## Carnosine

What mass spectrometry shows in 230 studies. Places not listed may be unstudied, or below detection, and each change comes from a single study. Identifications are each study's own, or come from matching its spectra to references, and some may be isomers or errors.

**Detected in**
- liver (Mus musculus)	18 studies
- blood serum (Mus musculus)	18 studies
- urine (Homo sapiens)	11 studies
- feces (Homo sapiens)	9 studies
- brain (Mus musculus)	8 studies
- heart (Mus musculus)	7 studies
- blood plasma (Homo sapiens)	6 studies
- blood plasma (Mus musculus)	6 studies
- blood (Homo sapiens)	5 studies
- blood plasma (Bos taurus)	4 studies
- cecal contents (Gallus gallus)	4 studies
- hippocampus (Mus musculus)	4 studies
- longissimus dorsi muscle (Ovis aries)	4 studies
- blood serum (Sus scrofa)	4 studies
- blood serum (Bos taurus)	3 studies
- cerebral cortex (Mus musculus)	3 studies
- gastrocnemius muscle (Mus musculus)	3 studies
- blood serum (Ovis aries)	3 studies
- blood serum (Rattus norvegicus)	3 studies
- blood serum (Capra hircus)	2 studies
- liver (Eleutheronema tetradactylum)	2 studies
- blood plasma (Equus caballus)	2 studies
- blood serum (Gallus gallus)	2 studies
- HepG2 cells (Homo sapiens)	2 studies
- red blood cells (Homo sapiens)	2 studies
- intestinal contents (Mus musculus)	2 studies
- skeletal muscle (Mus musculus)	2 studies
- feces (Mus musculus)	2 studies
- quadriceps muscle (Mus musculus)	2 studies
- esophagus (Rattus norvegicus)	2 studies
- liver (Rattus norvegicus)	2 studies
- biceps femoris muscle (Sus scrofa)	2 studies
- intestinal contents (Acrossocheilus fasciatus)	1 study
- skin (Ahaetulla prasina)	1 study
- jejunal contents (Anas platyrhynchos)	1 study
- whole body (Anopheles coluzzii with Plasmodium falciparum)	1 study
- liver (Aquarana catesbeiana)	1 study
- lung (Bos grunniens)	1 study
- liver (Bos grunniens)	1 study
- jejunum (Bos grunniens)	1 study
- jejunum (Bos grunniens with Escherichia coli)	1 study
- jejunum (Bos grunniens with Escherichia coli with Pediococcus pentosaceus)	1 study
- liver (Bos taurus)	1 study
- rumen epithelium (Bos taurus)	1 study
- ovary (Canis lupus familiaris)	1 study
- blood plasma (Capra hircus)	1 study
- skeletal muscle (Capra hircus)	1 study
- ovary (Capra hircus)	1 study
- uterus (Capra hircus)	1 study
- antler tip mesenchyme (Cervus nippon)	1 study
- intestine (Ctenopharyngodon idella)	1 study
- intestinal contents (Cyprinus carpio)	1 study
- hindgut (Cyprinus carpio)	1 study
- hindgut (Cyprinus carpio with Aeromonas hydrophila)	1 study
- larva (Danio rerio)	1 study
- intestine (Eleutheronema tetradactylum)	1 study
- feces (Felis catus)	1 study
- lung (Gallus gallus)	1 study
- lung (Gallus gallus with Avian orthoavulavirus 1)	1 study
- blood plasma (Gallus gallus)	1 study
- blood plasma (Gallus gallus with Mycoplasma synoviae)	1 study
- breast muscle (Gallus gallus)	1 study
- feces (Gallus gallus)	1 study
- liver (Gallus gallus)	1 study
- subcutaneous adipose tissue (Gallus gallus domesticus)	1 study
- HEK293 cells (Homo sapiens)	1 study
- liver (Homo sapiens)	1 study
- blood serum (Homo sapiens)	1 study
- colon (Homo sapiens)	1 study
- left atrial appendage (Homo sapiens)	1 study
- monocytes (Homo sapiens)	1 study
- thrombus (Homo sapiens)	1 study
- Ramos cells (Homo sapiens)	1 study
- ARPE-19 cells (Homo sapiens)	1 study
- B cells (Homo sapiens)	1 study
- B cells (Homo sapiens with Human gammaherpesvirus 4)	1 study
- PC-3M cells (Homo sapiens)	1 study
- Calu-3 cells (Homo sapiens)	1 study
- skin (Homo sapiens)	1 study
- patient-derived xenograft tumor (Homo sapiens with Mus musculus)	1 study
- breast tumor (Homo sapiens)	1 study
- MCF-7 cells (Homo sapiens)	1 study
- MDA-MB-231 cells (Homo sapiens)	1 study
- skeletal muscle (Homo sapiens)	1 study
- glioblastoma xenograft (Homo sapiens with Mus musculus)	1 study
- OVCAR-8 cells (Homo sapiens)	1 study
- 786-O cells (Homo sapiens)	1 study
- pancreas (Homo sapiens)	1 study
- intestinal contents (Larimichthys crocea)	1 study
- blood plasma (Macaca fascicularis with Plasmodium knowlesi)	1 study
- bone marrow plasma (Macaca fascicularis with Plasmodium knowlesi)	1 study
- bone marrow plasma (Macaca mulatta with Plasmodium knowlesi)	1 study
- blood plasma (Macaca mulatta with Plasmodium knowlesi)	1 study
- glioblastoma (Mus musculus)	1 study
- duodenal contents (Mus musculus)	1 study
- jejunal contents (Mus musculus)	1 study
- ileal contents (Mus musculus)	1 study
- colon contents (Mus musculus)	1 study
- sperm (Mus musculus)	1 study
- oral squamous cell carcinoma (Mus musculus)	1 study
- heart left ventricle (Mus musculus)	1 study
- jejunum (Mus musculus)	1 study
- medial prefrontal cortex (Mus musculus)	1 study
- frontal lobe (Mus musculus)	1 study
- intestine (Mus musculus)	1 study
- lung (Mus musculus)	1 study
- gut contents (Mus musculus)	1 study
- intestinal contents (Mus musculus with Escherichia coli)	1 study
- stomach (Mus musculus)	1 study
- lens fiber cells (Mus musculus)	1 study
- epididymal white adipose tissue (Mus musculus)	1 study
- visceral white adipose tissue (Mus musculus)	1 study
- embryonic stem cells (Mus musculus)	1 study
- prostate (Mus musculus)	1 study
- placenta (Mus musculus)	1 study
- fetal serum (Mus musculus)	1 study
- cecal contents (Mus musculus)	1 study
- entorhinal cortex (Mus musculus)	1 study
- primary visual cortex (Mus musculus)	1 study
- embryonic fibroblasts (Mus musculus)	1 study
- peritoneal macrophages (Mus musculus)	1 study
- striatum (Mus musculus)	1 study
- articular cartilage (Mus musculus)	1 study
- liver (Oncorhynchus mykiss)	1 study
- blood plasma (Oryctolagus cuniculus)	1 study
- longissimus dorsi muscle (Oryctolagus cuniculus)	1 study
- abdominal aorta (Oryctolagus cuniculus)	1 study
- feces (Panthera tigris altaica)	1 study
- feces (Rattus norvegicus)	1 study
- kidney (Rattus norvegicus)	1 study
- myocardium (Rattus norvegicus)	1 study
- left ventricle (Rattus norvegicus)	1 study
- blood plasma (Sus scrofa)	1 study
- jejunum (Sus scrofa)	1 study
- placenta (Sus scrofa)	1 study
- milk (Sus scrofa)	1 study
- sausage (Sus scrofa)	1 study
- longissimus dorsi muscle (Sus scrofa)	1 study
- heart (Sus scrofa)	1 study
- ileum (Sus scrofa)	1 study
- jejunal contents (Sus scrofa)	1 study
- feces (Taeniopygia guttata)	1 study
- supragingival dental plaque (microbial community with Homo sapiens)	1 study

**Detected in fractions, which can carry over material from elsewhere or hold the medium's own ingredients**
- duodenum, mucus (Camelus bactrianus)	1 study
- jejunum, mucus (Camelus bactrianus)	1 study
- ileum, mucus (Camelus bactrianus)	1 study
- red blood cells, erythrocytes (Homo sapiens)	1 study
- bone marrow, blood plasma (Macaca mulatta with Plasmodium knowlesi)	1 study
- MSIE cells, culture medium (Mus musculus)	1 study
- anaerobic digester, supernatant (microbial community)	1 study

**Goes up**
- day 21 vs day 10 of experimental autoimmune myocarditis, vehicle-treated — blood plasma of male BALB/c mice with experimental autoimmune myocarditis — 1.7-fold (n=6)
- surgically induced reflux esophagitis vs sham surgery, both given saline — lower esophagus of male Wistar rats — 1.9-fold (n=6)
- 12 months vs 6 months, vaginally delivered non-allergic infants — feces of human infants at risk of allergy — 2.6-fold (n=39)
- DSS-induced colitis vs untreated control — feces of adult C57BL/6J mice — 2.2-fold (n=8)
- Yulin Tong Bu formula vs no treatment, both in PCOS model mice — feces of female C57BL/6 mice — 3.2-fold (n=6)
- inflammatory bowel disease vs healthy controls — human feces — 4.9-fold (n=43)
- postnatal day 3 vs embryonic day 18 — lenses of wild-type C57BL/6J mice — 5.4-fold (n=4)
- postnatal day 9 vs postnatal day 6 — lenses of wild-type C57BL/6J mice — 1.8-fold (n=4)
- Malus hupehensis leaf extract (1.68 g/kg, 10 days) vs saline, both with carbon tetrachloride-induced liver injury — liver of male C57BL/6J mice — 2-fold (n=7)
- KMT9α siRNA knockdown vs control siRNA (72 h) — human PC-3M prostate cancer cells — 1.6-fold (n=6)
- acute wound edge day 7 vs unwounded skin — skin biopsies from the lower leg of older human adults — 1.8-fold (n=13)

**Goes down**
- elderly vs young adults — whole blood of human donors — 2.3-fold (n=15)
- elderly vs young adults — blood plasma from human donors — 1.8-fold (n=15)
- calorie restriction (fasted overnight) vs ad libitum feeding (not fasted) — blood serum of 87-week-old female C57BL/6J mice — 1.6-fold (n=8)
- podophyllotoxin vs control — colonic feces of Sprague-Dawley rats — 4.9-fold (n=7)
- cefaclor exposure vs no antibiotic — feces of male C57BL/6J mice — 1.8-fold (n=10)
- PCOS model (high-fat diet + DHEA) vs normal chow + vehicle — feces of female C57BL/6 mice — 4.8-fold (n=6)
- ErbB2 knock-in plus ERRα knockout vs ErbB2 knock-in alone — hearts of 15-week-old male FVB mice — 1.8-fold (n=8)
- myocardial ischemia-reperfusion (infarct border zone) vs sham — left ventricular myocardium of male C57BL/6J mice — 1.6-fold (n=8)
- podophyllotoxin (20 mg/kg/day) vs control — kidney of Sprague-Dawley rats — 3.2-fold (n=7)
- unilateral ischemia-reperfusion vs sham surgery (day 10) — kidney of adult male C57BL/6 mice — 8-fold (n=4)
- heart failure after myocardial infarction vs sham — left ventricle of male Sprague-Dawley rats — 1.9-fold (n=6)
- Btg2 knockout vs wild type, both after hepatic ischemia-reperfusion — liver of mice after hepatic ischemia-reperfusion — 5.2-fold (n=5)
- postnatal day 56 vs postnatal day 21, vehicle-treated — liver of C57BL/6 mice — 2.2-fold (n=6)
- M1 polarization with LPS ± IFN-γ (12 h) vs unpolarized, both after GABA — thioglycolate-elicited peritoneal macrophages of mice, adherence-purified in culture — 1.7-fold (n=6)
- Hi-MYC vs wild type, both on control diet — dorsolateral prostate lobes of 24-week-old FVB mice — 5.2-fold (n=6)
- Hi-MYC vs wild type, both on high-fat diet — dorsolateral prostate lobes of 24-week-old FVB mice — 4.8-fold (n=6)
- chronic kidney disease vs healthy — human urine — 7.2-fold (n=9)

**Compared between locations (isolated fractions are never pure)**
- plasma vs whole blood — Homo sapiens — 5.3-fold lower (n=4)
- colonic vs duodenal contents, control mice — Mus musculus — 4.7-fold lower (n=6)
- tumour core vs adjacent non-tumour mucosa — Homo sapiens — 3.9-fold lower (n=20)
- red blood cells vs plasma, after 10 h fasting — Homo sapiens — 19-fold higher (n=4)